## 3,4-Dihydroxybenzaldehyde

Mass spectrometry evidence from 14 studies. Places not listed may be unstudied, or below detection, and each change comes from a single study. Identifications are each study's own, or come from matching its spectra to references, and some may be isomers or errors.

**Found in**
leaf (Camellia sinensis) — 1 study
whole plant (Cremastra appendiculata) — 1 study
leaf (Ginkgo biloba) — 1 study
blood serum (Homo sapiens) — 1 study
flower bud (Malus domestica) — 1 study
root (Monochasma savatieri) — 1 study
leaf (Nicotiana tabacum) — 1 study
root (Peucedanum praeruptorum) — 1 study
stem (Peucedanum praeruptorum) — 1 study
leaf (Peucedanum praeruptorum) — 1 study
flower (Peucedanum praeruptorum) — 1 study
fruit (Peucedanum praeruptorum) — 1 study
flower (Piper sarmentosum) — 1 study
fruit (Piper sarmentosum) — 1 study
root (Piper sarmentosum) — 1 study
stem (Piper sarmentosum) — 1 study
leaf (Piper sarmentosum) — 1 study
callus (Rhododendron bailiense) — 1 study
grain (Triticum aestivum) — 1 study

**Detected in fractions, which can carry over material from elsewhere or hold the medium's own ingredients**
root, root exudate (Gardenia jasminoides) — 1 study
leaf, aqueous extract (Ilex paraguariensis) — 1 study

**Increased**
50 vs 30 days after pollination, in exocarp of developing Juglans mandshurica fruit: 2.3-fold (n=3)
70 vs 30 days after pollination, in exocarp of developing Juglans mandshurica fruit: 11-fold (n=3)
90 vs 30 days after pollination, in exocarp of developing Juglans mandshurica fruit: 12-fold (n=3)
black rice varieties vs brown rice varieties, in mature unmilled grains of Asian rice (Oryza sativa) varieties: quantified only in black rice (n=4)
red rice varieties vs brown rice varieties, in mature unmilled grains of Asian rice (Oryza sativa) varieties: quantified only in red rice (n=4)

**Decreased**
black rice varieties vs red rice varieties, in mature unmilled grains of Asian rice (Oryza sativa) varieties: 9.3-fold (n=24)

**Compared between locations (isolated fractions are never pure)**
root vs leaf, vegetative stage, in Peucedanum praeruptorum: 3.2-fold lower (n=3)